Polar root exudate metabolites of field-grown lady's bedstraw (Galium verum)

Lady's bedstraw, a forb of dry grasslands, was grown for about three months in plots in three German regions. Intact plants were then removed from the soil, and their roots were washed and left to exude into high-purity water for two hours. The exudate was concentrated and profiled by gas chromatography–mass spectrometry.

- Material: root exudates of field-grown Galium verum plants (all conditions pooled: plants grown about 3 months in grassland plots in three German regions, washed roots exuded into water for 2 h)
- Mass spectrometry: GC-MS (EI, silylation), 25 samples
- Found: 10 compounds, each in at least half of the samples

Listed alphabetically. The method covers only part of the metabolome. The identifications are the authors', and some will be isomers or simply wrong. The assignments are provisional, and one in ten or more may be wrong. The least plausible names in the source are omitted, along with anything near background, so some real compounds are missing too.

{"metabolite": "Adenine", "detected in": "13/25"}
{"metabolite": "Adenosine", "detected in": "14/25"}
{"metabolite": "Digalactosylglycerol", "detected in": "24/25"}
{"metabolite": "GABA", "detected in": "24/25"}
{"metabolite": "Gluconic acid", "detected in": "25/25"}
{"metabolite": "Pinitol", "detected in": "20/25"}
{"metabolite": "Rhamnose", "detected in": "20/25"}
{"metabolite": "scyllo-Inositol", "detected in": "24/25"}
{"metabolite": "Shikimic acid", "detected in": "21/25"}
{"metabolite": "Xylitol", "detected in": "15/25"}

The detected compounds are largely sugar alcohols and cyclitols (xylitol, pinitol, scyllo-inositol), rhamnose and gluconic acid, together with adenine, adenosine and GABA. The collection was done under field rather than sterile conditions, so microbial contributions are possible.